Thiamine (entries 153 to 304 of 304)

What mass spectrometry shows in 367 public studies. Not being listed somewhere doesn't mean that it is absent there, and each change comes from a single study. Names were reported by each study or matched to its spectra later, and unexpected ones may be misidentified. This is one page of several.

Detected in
  lung (Mus musculus with Aspergillus fumigatus) | 1 study
  femur (Mus musculus) | 1 study
  MPC-5 cells (Mus musculus) | 1 study
  heart left ventricle (Mus musculus) | 1 study
  group 2 innate lymphoid cells (Mus musculus) | 1 study
  feces (Mus musculus with Rhizopus microsporus) | 1 study
  hepatocellular carcinoma (Mus musculus) | 1 study
  BV-2 cells (Mus musculus) | 1 study
  tumor-associated macrophages (Mus musculus) | 1 study
  4T1 tumor (Mus musculus) | 1 study
  MSIE cells (Mus musculus) | 1 study
  feces (Mus musculus with Saccharomyces boulardii) | 1 study
  left ventricle (Mus musculus) | 1 study
  lung (Mus musculus) | 1 study
  colonic contents (Mus musculus) | 1 study
  gut contents (Mus musculus) | 1 study
  intestinal contents (Mus musculus with Escherichia coli) | 1 study
  stomach (Mus musculus) | 1 study
  NIH-3T3 cells (Mus musculus) | 1 study
  lens fiber cells (Mus musculus) | 1 study
  epididymal white adipose tissue (Mus musculus) | 1 study
  visceral white adipose tissue (Mus musculus) | 1 study
  embryonic stem cells (Mus musculus) | 1 study
  prostate (Mus musculus) | 1 study
  placenta (Mus musculus) | 1 study
  fetal serum (Mus musculus) | 1 study
  embryonic fibroblasts (Mus musculus) | 1 study
  peritoneal macrophages (Mus musculus) | 1 study
  macrophages (Mus musculus) | 1 study
  striatum (Mus musculus) | 1 study
  bone marrow stromal cells (Mus musculus) | 1 study
  bone marrow monocytes (Mus musculus) | 1 study
  testis (Mus musculus) | 1 study
  kidney (Mus musculus) | 1 study
  root (Nicotiana tabacum) | 1 study
  longissimus dorsi muscle (Oryctolagus cuniculus) | 1 study
  rumen contents (Ovis aries) | 1 study
  longissimus dorsi muscle (Ovis aries) | 1 study
  milk (Ovis aries) | 1 study
  feces (Panthera tigris altaica) | 1 study
  cultured cells (Pasteurella multocida) | 1 study
  cultured cells (Prochlorococcus marinus) | 1 study
  cultured cells (Proteus mirabilis) | 1 study
  cultured cells (Prymnesium polylepis) | 1 study
  cultured cells (Pseudomonas aeruginosa) | 1 study
  colon (Rattus norvegicus) | 1 study
  kidney (Rattus norvegicus) | 1 study
  intestinal contents (Rattus norvegicus) | 1 study
  left ventricle (Rattus norvegicus) | 1 study
  INS-1 cells (Rattus norvegicus) | 1 study
  NRK-49F cells (Rattus norvegicus) | 1 study
  cultured cells (Salmonella enterica) | 1 study
  midgut (Sesamia inferens) | 1 study
  cultured cells (Streptococcus pneumoniae) | 1 study
  cultured cells (Streptomyces clavuligerus) | 1 study
  biceps femoris muscle (Sus scrofa) | 1 study
  endometrium (Sus scrofa) | 1 study
  colon contents (Sus scrofa) | 1 study
  jejunum (Sus scrofa) | 1 study
  placenta (Sus scrofa) | 1 study
  longissimus dorsi muscle (Sus scrofa) | 1 study
  heart (Sus scrofa) | 1 study
  cultured cells (Synechococcus sp.) | 1 study
  cultured cells (Thalassiosira pseudonana) | 1 study
  larva (Thitarodes xiaojinensis with Ophiocordyceps sinensis) | 1 study
  leaf (Triticum aestivum) | 1 study
  grain (Triticum aestivum) | 1 study
  semen (Tursiops truncatus) | 1 study
  seminal plasma (Tursiops truncatus) | 1 study
  mycelium (Verticillium dahliae) | 1 study
  leaf (Vitis vinifera) | 1 study
  compost (microbial community) | 1 study
  aerobic granular sludge (microbial community) | 1 study
  supragingival dental plaque (microbial community with Homo sapiens) | 1 study
  coastal seawater (microbial community) | 1 study

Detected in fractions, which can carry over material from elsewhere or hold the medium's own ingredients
  cultured cells, culture medium (Enterococcus faecium) | 2 studies
  cultured cells, extracellular vesicles (Alicyclobacillus acidoterrestris) | 1 study
  cell suspension culture, soluble fraction (Arabidopsis thaliana) | 1 study
  cultured cells, culture medium (Aspergillus fumigatus) | 1 study
  cultured cells, extracellular vesicles (Bacillus subtilis) | 1 study
  cultured cells, culture medium (Bifidobacterium longum) | 1 study
  duodenum, mucus (Camelus bactrianus) | 1 study
  jejunum, mucus (Camelus bactrianus) | 1 study
  ileum, mucus (Camelus bactrianus) | 1 study
  cultured cells, culture medium (Enterococcus faecalis) | 1 study
  cultured cells, culture medium (Escherichia coli) | 1 study
  culture medium (Escherichia coli) | 1 study
  glioblastoma stem cells, culture medium (Homo sapiens) | 1 study
  glioblastoma stem cells, culture medium (Homo sapiens with Rattus norvegicus) | 1 study
  HepG2 cells, culture medium (Homo sapiens) | 1 study
  cultured cells, culture medium (Lacticaseibacillus rhamnosus) | 1 study
  cultured cells, culture medium (Morganella morganii) | 1 study
  bone marrow-derived macrophages, culture medium (Mus musculus) | 1 study
  MSIE cells, culture medium (Mus musculus) | 1 study
  cultured cells, culture medium (Proteus mirabilis) | 1 study
  cultured cells, culture medium (Providencia stuartii) | 1 study
  brain organoids, culture medium (Rattus norvegicus) | 1 study
  cultured cells, culture medium (Staphylococcus epidermidis) | 1 study
  cultured cells, culture medium (Staphylococcus saprophyticus) | 1 study
  cultured cells, culture medium (Streptomyces sp. HU2014) | 1 study
  cultured cells, culture medium (Trypanosoma congolense) | 1 study
  culture medium (Trypanosoma congolense) | 1 study
  synthetic bacterial community culture, culture medium (microbial community) | 1 study
  gut microbiome culture, culture medium (microbial community) | 1 study

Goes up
  cecal contents of female C57BL/6N mice; Lactobacillus xujianguonis HT111-2 vs no treatment, both with DSS colitis: 2.3× (n=6)
  cecal contents of female C57BL/6N mice; Lactobacillus xujianguonis 06-2 vs no treatment, both with DSS colitis: 1.9× (n=6)
  cultured cells of the coccolithophore Gephyrocapsa oceanica RCC1303; nitrogen stress vs nutrient replete: 3.5× (n=3)
  cultured cells of the coccolithophore Gephyrocapsa oceanica RCC1303; phosphorus stress vs nutrient replete: 5.5× (n=3)
  cultured cells of the raphidophyte Heterosigma akashiwo CCMP2393; nitrogen stress vs nutrient replete: 2× (n=3)
  cultured cells of the haptophyte Prymnesium (Chrysochromulina) polylepis CCMP1757; nitrogen stress vs nutrient replete: 7× (n=3)
  Streptococcus pneumoniae D39 cells grown in chemically defined medium; zinc stress vs untreated: 2.1× (n=6)
  human erythroblasts differentiated in culture from cord blood CD34+ cells; 0.2 µM DZNep (4 days) vs DMSO: 2.2× (n=3)
  feces of female C57BL/6J mice; antibiotic treatment vs untreated: 7.7× (n=8)
  mature unmilled grains of Asian rice (Oryza sativa) varieties; black rice varieties vs red rice varieties: 1.5× (n=24)
  dehusked grain of Hassawi red rice (Oryza sativa); hd4 mutant vs wild type: 2.4× (n=3)
  dehusked grain of Hassawi red rice (Oryza sativa); multiplex Hd2/Hd4/Hd5/GS3/GN1a/Sd1 mutant vs wild type: 1.7× (n=3)
  human Hep-G2 hepatoblastoma cells; 3-bromopyruvate (2 h) vs water vehicle: 2.2× (n=4)
  intestinal contents of male Sprague-Dawley rats; nitroglycerin-induced migraine vs untreated: 6.2× (n=6)
  left kidneys of male C57BL/6J mice; unilateral ureteral obstruction (14 days) vs sham, proximal tubule Insig1 knockout: 2.9× (n=5)
  leaves of field-grown Vitis vinifera 'Malvasia Fina' vines; esca chlorotic leaves vs healthy vines: 4.4× (n=6)
  leaves of field-grown Vitis vinifera 'Malvasia Fina' vines; esca scorched leaves vs healthy vines: 2.6× (n=6)
  lenses of wild-type C57BL/6J mice; postnatal day 9 vs postnatal day 6: 2.2× (n=4)
  kernels of Chinese chestnut (Castanea mollissima) nuts stored at 2 °C; 6 months vs 0 months of storage at 2 °C, cultivar Yanlong: 1.9× (n=3)
  kernels of Chinese chestnut (Castanea mollissima) nuts stored at 2 °C; 6 months vs 0 months of storage at 2 °C, cultivar Yanshanzaofeng: 3.8× (n=3)
  ovaries of female Jining Gray goats; 2 months old vs newborn: 1.7× (n=5)
  procyclic-form Trypanosoma brucei 29.13 cells carrying tetracycline-inducible RBP6 overexpression, grown in glucose-free SDM-80; RBP6 induction (day 4) vs uninduced: 4.1× (n=4)
  procyclic-form Trypanosoma brucei 29.13 cells carrying tetracycline-inducible RBP6 overexpression, grown in glucose-free SDM-80; RBP6 induction (day 6) vs uninduced: 14× (n=4)
  procyclic-form Trypanosoma brucei 29.13 cells carrying tetracycline-inducible RBP6 overexpression, grown in glucose-free SDM-80; RBP6 induction (day 8) vs uninduced: 4.8× (n=3)
  roots of Cucurbita pepo cv. Xinhu 105 seedlings; 200 mM NaCl vs water (1 day): 2.2× (n=3)
  rumen fluid of lactating Holstein cows vs rumen fluid of Holstein growing heifers; lactating cows vs growing heifers, normal period: 5.5× (n=6)
  mature grains of Amaranthus caudatus; cultivar Emerald Tassels vs Coral Fountain: 1.6× (n=3)

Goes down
  EDTA blood plasma of adults; transplant recipients at acute GvHD onset vs healthy sibling donors: 4.5× (n=12)
  blood serum of 87-week-old female C57BL/6J mice; calorie restriction (fasted overnight) vs ad libitum feeding (not fasted): 1.8× (n=8)
  blood serum of 87-week-old female C57BL/6J mice; 8 h time-restricted feeding (fasted overnight) vs ad libitum feeding (not fasted): 1.8× (n=7)
  cecal contents of female C57BL/6N mice; DSS-induced colitis vs normal control: 2.1× (n=6)
  cells of the halotolerant microalga Chlorella sp. AMC-2 grown in synthetic aquaculture wastewater with 100 µg/L norfloxacin; 15 ppt vs 1 ppt salinity, both with 100 µg/L norfloxacin: 8× (n=3)
  feces of mice; non-absorbable antibiotics vs saline, both after total lung irradiation: 2.3× (n=6)
  feces of mice; high-fat diet vs control diet: 3.6× (n=3)
  faeces of 8-week-old male C57BL/6 mice; antibiotic cocktail (3 days) vs untreated: 1.5× (n=38)
  mature unmilled grains of Asian rice (Oryza sativa) varieties; black rice varieties vs brown rice varieties: 1.7× (n=4)
  mature unmilled grains of Asian rice (Oryza sativa) varieties; red rice varieties vs brown rice varieties: 3.2× (n=4)
  human HAP1 cells; NAT16 overexpression vs mock, in wild-type cells: 1.5× (n=5)
  left ventricular myocardium of male C57BL/6J mice; myocardial ischemia-reperfusion (infarct border zone) vs sham: 2.1× (n=8)
  intestinal contents of largemouth bass (Micropterus salmoides); high-fat diet vs control diet: 7× (n=6)
  kidney of adult male C57BL/6 mice; unilateral ischemia-reperfusion vs sham surgery (day 10): 5.2× (n=4)
  liver of mice; high-fat diet vs control diet: 1.7× (n=3)
  kernels of Chinese chestnut (Castanea mollissima) nuts stored at 2 °C; browning-resistant Yanshanzaofeng vs browning-susceptible Yanlong, at harvest: 1.7× (n=3)
  dorsolateral prostate lobes of 24-week-old FVB mice; Hi-MYC vs wild type, both on control diet: 2.1× (n=6)
  dorsolateral prostate lobes of 24-week-old FVB mice; Hi-MYC vs wild type, both on high-fat diet: 1.5× (n=6)
  human SiHa cervical cancer cells; Lactobacillus crispatus transwell co-culture (48 h) vs no bacteria: 1.8× (n=8)

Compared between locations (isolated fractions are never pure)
  Mus musculus; colonic vs duodenal contents, control mice: 2.3× higher (n=6)
  Rattus norvegicus; striatum vs cortex, saline controls: 1.7× higher (n=5)